Malonic acid

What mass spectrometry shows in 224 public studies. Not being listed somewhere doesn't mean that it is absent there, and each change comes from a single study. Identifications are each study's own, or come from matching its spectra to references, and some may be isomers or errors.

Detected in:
- feces (Homo sapiens): 23 studies
- feces (Mus musculus): 22 studies
- blood serum (Mus musculus): 17 studies
- blood plasma (Homo sapiens): 10 studies
- liver (Mus musculus): 10 studies
- cecal contents (Gallus gallus): 5 studies
- blood serum (Homo sapiens): 4 studies
- urine (Homo sapiens): 4 studies
- rumen fluid (Bos taurus): 3 studies
- colon contents (Mus musculus): 3 studies
- cecal contents (Mus musculus): 3 studies
- blood plasma (Mus musculus): 3 studies
- leaf (Camellia sinensis): 2 studies
- rumen fluid (Capra hircus): 2 studies
- head (Drosophila melanogaster): 2 studies
- root (Glycine max): 2 studies
- seed (Glycine max): 2 studies
- shoot (Lotus japonicus): 2 studies
- hepatocellular carcinoma (Mus musculus): 2 studies
- intestinal contents (Mus musculus): 2 studies
- leaf (Nicotiana tabacum): 2 studies
- grain (Oryza sativa): 2 studies
- blood serum (Rattus norvegicus): 2 studies
- cecal content (Rattus norvegicus): 2 studies
- blood serum (Sus scrofa): 2 studies
- rhizosphere soil (microbial community): 2 studies
- cultured cells (Alexandrium pacificum): 1 study
- leaf (Amaranthus caudatus): 1 study
- seed (Amaranthus caudatus): 1 study
- leaf (Amaranthus cruentus): 1 study
- seed (Amaranthus cruentus): 1 study
- leaf (Amaranthus hypochondriacus): 1 study
- seed (Amaranthus hypochondriacus): 1 study
- hindgut (Apis mellifera): 1 study
- seed (Arabidopsis thaliana): 1 study
- cell suspension culture (Arabidopsis thaliana): 1 study
- fruiting body (Auricularia heimuer): 1 study
- taproot (Beta vulgaris): 1 study
- whole organism (Bombyx mori): 1 study
- feces (Bos taurus): 1 study
- rectal contents (Bos taurus): 1 study
- milk (Bos taurus): 1 study
- mesophyll cells (Brassica napus): 1 study
- leaf (Camelina sativa): 1 study
- tea infusion (Camellia sinensis): 1 study
- inflorescence (Cannabis sativa): 1 study
- blood serum (Capra hircus): 1 study
- feces (Capra hircus): 1 study
- leaf (Chimonobambusa quadrangularis): 1 study
- cultured cells (Chlorella sp.): 1 study
- pistil (Clematis): 1 study
- leaf (Cucumis sativus): 1 study
- hypocotyl (Cucurbita moschata): 1 study
- whole body (Drosophila melanogaster): 1 study
- blood plasma (Equus caballus): 1 study
- feces (Felis catus): 1 study
- fruit (Fragaria × ananassa): 1 study
- cecum (Gallus gallus): 1 study
- jejunal contents (Gallus gallus): 1 study
- tuber (Gastrodia elata with Heyndrickxia coagulans): 1 study
- leaf (Ginkgo biloba): 1 study
- hypocotyl (Glycine max with Rhizoctonia solani): 1 study
- tempeh (Glycine max with Rhizopus sp.): 1 study
- leaf (Glycine max): 1 study
- stem (Glycine max): 1 study
- leaf (Glycine soja): 1 study
- root (Glycine soja): 1 study
- colostrum (Homo sapiens): 1 study
- dried blood spot (Homo sapiens): 1 study
- synovial fluid (Homo sapiens): 1 study
- bronchial epithelial lining fluid (Homo sapiens): 1 study
- nasal lavage fluid (Homo sapiens): 1 study
- sputum (Homo sapiens): 1 study
- PC-3M cells (Homo sapiens): 1 study
- skin (Homo sapiens): 1 study
- patient-derived xenograft tumor (Homo sapiens with Mus musculus): 1 study
- breast tumor (Homo sapiens): 1 study
- glioblastoma xenograft (Homo sapiens with Mus musculus): 1 study
- pancreas (Homo sapiens): 1 study
- Panc 10.05 cells (Homo sapiens): 1 study
- ISE6 cells (Ixodes scapularis): 1 study
- ISE6 cells (Ixodes scapularis with Anaplasma phagocytophilum): 1 study
- ISE6 cells (Ixodes scapularis with Borrelia burgdorferi): 1 study
- ISE6 cells (Ixodes scapularis with Rickettsia buchneri): 1 study
- leaf (Kandelia obovata): 1 study
- shoot (Lotus burttii): 1 study
- shoot (Lotus corniculatus): 1 study
- shoot (Lotus creticus): 1 study
- shoot (Lotus filicaulis): 1 study
- shoot (Lotus tenuis): 1 study
- shoot (Lotus uliginosus): 1 study
- bud (Lycium barbarum): 1 study
- root (Medicago sativa): 1 study
- leaf (Medicago sativa): 1 study
- seed (Medicago truncatula): 1 study
- intestinal contents (Micropterus salmoides): 1 study
- feces (Mus musculus with Chlamydia muridarum): 1 study
- feces (Mus musculus with Rhizopus microsporus): 1 study
- colon (Mus musculus): 1 study
- gastrocnemius muscle (Mus musculus): 1 study
- lung (Mus musculus): 1 study
- brown adipocytes (Mus musculus): 1 study
- stomach (Mus musculus): 1 study
- visceral white adipose tissue (Mus musculus): 1 study
- bone marrow-derived macrophages (Mus musculus): 1 study
- prostate (Mus musculus): 1 study
- placenta (Mus musculus): 1 study
- fetal serum (Mus musculus): 1 study
- cerebral cortex (Mus musculus): 1 study
- quadriceps muscle (Mus musculus): 1 study
- striatum (Mus musculus): 1 study
- heart (Mus musculus): 1 study
- brain (Mus musculus): 1 study
- leaf (Nicotiana benthamiana): 1 study
- leaf (Nicotiana tabacum with Bacillus velezensis): 1 study
- leaf (Nicotiana tabacum with Enterobacter hormaechei): 1 study
- rumen fluid (Ovis aries): 1 study
- rumen contents (Ovis aries): 1 study
- rhizome (Paris fargesii): 1 study
- rhizome (Paris forrestii): 1 study
- rhizome (Paris polyphylla var. yunnanensis): 1 study
- root (Peucedanum praeruptorum): 1 study
- stem (Peucedanum praeruptorum): 1 study
- leaf (Peucedanum praeruptorum): 1 study
- flower (Peucedanum praeruptorum): 1 study
- fruit (Peucedanum praeruptorum): 1 study
- leaf (Pisum sativum): 1 study
- root (Prunus mume with Prunus persica): 1 study
- root (Prunus mume): 1 study
- feces (Rattus norvegicus): 1 study
- liver (Rattus norvegicus): 1 study
- urine (Rattus norvegicus): 1 study
- blood plasma (Rattus norvegicus): 1 study
- feces (Rhinolophus ferrumequinum): 1 study
- cultured cells (Saccharomyces cerevisiae): 1 study
- shoot (Secale cereale): 1 study
- intestine (Seriola dumerili): 1 study
- intestinal contents (Siniperca chuatsi): 1 study
- shoot (Solanum tuberosum): 1 study
- cultured cells (Staphylococcus aureus): 1 study
- cultured cells (Streptomyces clavuligerus): 1 study
- cultured cells (Streptomyces virginiae): 1 study
- cervix (Sus scrofa): 1 study
- sausage (Sus scrofa): 1 study
- spike (Triticum aestivum): 1 study
- leaf (Vitis vinifera): 1 study
- leaf (Zea mays): 1 study
- compost (microbial community): 1 study
- forest soil (microbial community): 1 study
- rhizosphere (microbial community): 1 study
- rhizosphere (microbial community with Nicotiana tabacum): 1 study
- supragingival dental plaque (microbial community with Homo sapiens): 1 study
- stinky tofu brine (microbial community with Glycine max): 1 study
- rhizosphere soil (microbial community with Glycine max): 1 study

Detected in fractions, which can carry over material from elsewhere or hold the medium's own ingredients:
- flower, culture medium (Dendrobium officinale): 1 study
- cultured cells, culture medium (Enterococcus faecalis): 1 study
- urine, extracellular vesicles (Homo sapiens): 1 study
- Caco-2 cells, culture medium (Homo sapiens): 1 study
- cultured cells, culture medium (Morganella morganii): 1 study
- root, root exudates (Musa acuminata): 1 study
- cultured cells, culture medium (Providencia stuartii): 1 study
- root, root exudate (Prunus persica): 1 study
- cultured cells, culture medium (Pseudarthrobacter oxydans): 1 study

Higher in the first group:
- blood serum of 87-week-old female C57BL/6J mice | calorie restriction (fasted overnight) vs ad libitum feeding (not fasted) | 5.7× (n=8)
- blood serum of 87-week-old female C57BL/6J mice | calorie restriction in two meals (fasted overnight) vs ad libitum feeding (not fasted) | 4.3× (n=8)
- blood serum of 87-week-old female C57BL/6J mice | 4 h time-restricted feeding (fasted overnight) vs ad libitum feeding (not fasted) | 2.8× (n=7)
- blood serum of 87-week-old female C57BL/6J mice | 8 h time-restricted feeding (fasted overnight) vs ad libitum feeding (not fasted) | 3.6× (n=7)
- mycelium of Streptomyces strain KH13 (Streptomyces virginiae) scraped from CPDA plates | confrontation culture with fungal pathogen vs KH13 grown alone | 2.1× (n=3)
- embryos of developing Juglans mandshurica fruit | 50 vs 30 days after pollination | 3.4× (n=3)
- embryos of developing Juglans mandshurica fruit | 70 vs 30 days after pollination | 6.5× (n=3)
- embryos of developing Juglans mandshurica fruit | 90 vs 30 days after pollination | 5.8× (n=3)
- human feces | inflammatory bowel disease vs healthy controls | 5× (n=43)
- mature unmilled grains of Asian rice (Oryza sativa) varieties | black rice varieties vs red rice varieties | 1.6× (n=24)
- leaves of Zea mays B73 seedlings | 48 h re-watering vs 96 h PEG-6000 osmotic stress | 1.6× (n=3)
- leaves of 2-month-old greenhouse-grown Amaranthus cruentus plants | cultivar Hopi Red Dye vs Golden Giant | 2× (n=3)
- liver of male C57BL/6J mice | Malus hupehensis leaf extract (1.68 g/kg, 10 days) vs saline, both with carbon tetrachloride-induced liver injury | 1.9× (n=7)
- roots of field-grown Medicago sativa (alfalfa) on saline-alkali soil | October (5 °C soil, cold acclimation) vs September (20 °C soil), cv. Zhaodong | 2.1× (n=4)
- roots of wild soybean (Glycine soja) plants | barren-tolerant ecotype GS2 vs common ecotype GS1, both under control potassium | 22× (n=4)
- developing seeds (R6 stage) of field-grown Glycine max | high-oil cultivar Liaodou 90 vs high-protein cultivar Liaodou 84 | 1.6× (n=6)
- mature grains of Amaranthus cruentus | cultivar Hopi Red Dye vs Golden Giant | 1.8× (n=3)
- Changsha stinky tofu fermentation brine | 15 days vs 0 days of fermentation | 2.1× (n=6)
- tempe made from Glycine max soybeans fermented with a Rhizopus starter | sonication 30 min at 20 °C vs no sonication | 2.1× (n=3)
- tempe made from Glycine max soybeans fermented with a Rhizopus starter | sonication 45 min at 20 °C vs no sonication | 2.1× (n=3)

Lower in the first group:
- blood serum of 24-week-old FVB mice | high-fat diet vs control diet, both Hi-MYC | 1.6× (n=6)
- dehusked grain of Hassawi red rice (Oryza sativa) | hd4 mutant vs wild type | 1.6× (n=3)
- dehusked grain of Hassawi red rice (Oryza sativa) | multiplex Hd2/Hd4/Hd5/GS3/GN1a/Sd1 mutant vs wild type | 1.8× (n=3)
- leaves of Zea mays B73 seedlings | PEG-6000 osmotic stress (48 h) vs before treatment | 1.7× (n=3)
- leaves of Zea mays B73 seedlings | PEG-6000 osmotic stress (96 h) vs before treatment | 2.8× (n=3)
- youngest fully developed leaves of pea (Pisum sativum cv. Finale) plants grown under phosphate deficiency | 56 days (pod filling) vs 42 days (flowering), uninoculated | 9× (n=6)
- liver of male C57BL/6J mice | carbon tetrachloride-induced acute liver injury vs olive oil control | 2× (n=7)
- kernels of Chinese chestnut (Castanea mollissima) nuts stored at 2 °C | 6 months vs 0 months of storage at 2 °C, cultivar Yanlong | 4.1× (n=3)
- kernels of Chinese chestnut (Castanea mollissima) nuts stored at 2 °C | 6 months vs 0 months of storage at 2 °C, cultivar Yanshanzaofeng | 2.7× (n=3)
- roots of wild soybean (Glycine soja) plants | low potassium (2 weeks) vs control, barren-tolerant ecotype GS2 | 6× (n=4)
- shoots of Lotus corniculatus var. San Gabriel plants | NaCl up to 150 mM vs no added salt | 5.5× (n=6)
- shoots of Lotus filicaulis plants | NaCl up to 150 mM vs no added salt | 2.4× (n=6)
- shoots of Lotus japonicus Gifu B129 plants | NaCl up to 150 mM vs no added salt | 2.4× (n=6)
- shoots of Lotus japonicus MG20 plants | NaCl up to 150 mM vs no added salt | 1.5× (n=6)
- shoots of Lotus uliginosus var. LE G27 plants | NaCl up to 150 mM vs no added salt | 12× (n=6)
- shoots of Lotus burttii B303 plants | gradual NaCl up to 150 mM vs no added salt | 5× (n=6)
- shoots of Lotus corniculatus var. San Gabriel plants | gradual NaCl up to 150 mM vs no added salt | 5.2× (n=6)
- shoots of Lotus filicaulis plants | gradual NaCl up to 150 mM vs no added salt | 5.4× (n=6)
- shoots of Lotus japonicus Gifu B129 plants | gradual NaCl up to 150 mM vs no added salt | 3.9× (n=6); this study has 3 more such comparisons
- shoots of 28-day-old soil-grown Lotus japonicus Gifu plants | stepwise NaCl to 50 mM vs no salt | 2× (n=7)
- shoots of 28-day-old soil-grown Lotus japonicus Gifu plants | stepwise NaCl to 100 mM vs no salt | 4.2× (n=7)
- shoots of 28-day-old soil-grown Lotus japonicus Gifu plants | stepwise NaCl to 150 mM vs no salt | 3.1× (n=7)
- shoots of 28-day-old soil-grown Lotus japonicus Gifu plants | 50 mM NaCl from germination vs no salt | 4.6× (n=7)
- shoots of 28-day-old soil-grown Lotus japonicus Gifu plants | 75 mM NaCl from germination vs no salt | 67× (n=6)
- shoots of 28-day-old soil-grown Lotus japonicus Gifu plants | gradual acclimation to 50 mM NaCl vs no salt | 5.8× (n=7)
- shoots of 28-day-old soil-grown Lotus japonicus Gifu plants | gradual acclimation to 100 mM NaCl vs no salt | 5.5× (n=7)
- shoots of 28-day-old soil-grown Lotus japonicus Gifu plants | gradual acclimation to 150 mM NaCl vs no salt | 13× (n=7)
- shoots of 28-day-old soil-grown Lotus japonicus Gifu plants | 25 mM NaCl from germination vs no salt | 2.8× (n=6); this study has 2 more such comparisons
- shoots of soil-grown Lotus japonicus Gifu plants at 28 days | 50 mM NaCl from day 8 vs no salt | 8.2× (n=6)
- shoots of soil-grown Lotus japonicus Gifu plants at 28 days | NaCl stepwise to 100 mM vs no salt | 18× (n=6)
- shoots of soil-grown Lotus japonicus Gifu plants at 28 days | NaCl stepwise to 150 mM vs no salt | 19× (n=6)
- shoots of soil-grown Lotus japonicus Gifu plants at 28 days | 25 mM NaCl from germination vs no salt | 3.3× (n=5); this study has 2 more such comparisons
- Changsha stinky tofu fermentation brine | 45 days vs 0 days of fermentation | 2.3× (n=6)
- bodies (thorax and abdomen) of adult male Drosophila melanogaster (w1118CS) | high sugar diet (7 days) vs control diet, both refed with glucose | 1.6× (n=5)